**Tauromuricholic acid**

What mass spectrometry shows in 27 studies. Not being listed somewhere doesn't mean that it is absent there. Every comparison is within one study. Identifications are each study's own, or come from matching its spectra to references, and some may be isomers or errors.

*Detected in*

• blood serum (Mus musculus); 7 studies
• liver (Mus musculus); 4 studies
• blood plasma (Homo sapiens); 3 studies
• cecal contents (Mus musculus); 2 studies
• blood plasma (Mus musculus); 2 studies
• quadriceps muscle (Mus musculus); 2 studies
• feces (Mus musculus); 2 studies
• patient-derived xenograft tumor (Homo sapiens with Mus musculus); 1 study
• meconium (Homo sapiens); 1 study
• feces (Homo sapiens); 1 study
• blood serum (Homo sapiens); 1 study
• gastrocnemius muscle (Mus musculus); 1 study
• lung (Mus musculus); 1 study
• epididymal white adipose tissue (Mus musculus); 1 study
• visceral white adipose tissue (Mus musculus); 1 study
• placenta (Mus musculus); 1 study
• heart (Mus musculus); 1 study
• brain (Mus musculus); 1 study
• cecal content (Rattus norvegicus); 1 study
• feces (Rattus norvegicus); 1 study

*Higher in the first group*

• blood serum of 87-week-old female C57BL/6J mice | calorie restriction (fasted overnight) vs ad libitum feeding (not fasted) | 3.5-fold (n=8)
• blood serum of 87-week-old female C57BL/6J mice | calorie restriction in two meals (fasted overnight) vs ad libitum feeding (not fasted) | 2.1-fold (n=8)
• feces of female C57BL/6J mice | antibiotic treatment vs untreated | 120-fold (n=8)

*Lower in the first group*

• serum of Sprague-Dawley rats | podophyllotoxin (20 mg/kg/day) vs control | 4.8-fold (n=7)
• mid-brain segment including basal ganglia of C57BL/6 mice | postnatal day 56 vs postnatal day 21, vehicle-treated | 12-fold (n=6)
• cecal content of 7-week-old female C57BL/6 mice | Envigo (hyperparasitemia-susceptible) vs Jackson (resistant) vendor mice | 7.4-fold (n=6)
• liver of adult male C57BL/6J mice | high-fat diet vs standard diet, NQO1 transgenic | 3.7-fold (n=5)
• liver of C57BL/6 mice | high-fat high-sucrose diet vs low-fat low-sucrose diet | 1.7-fold (n=8)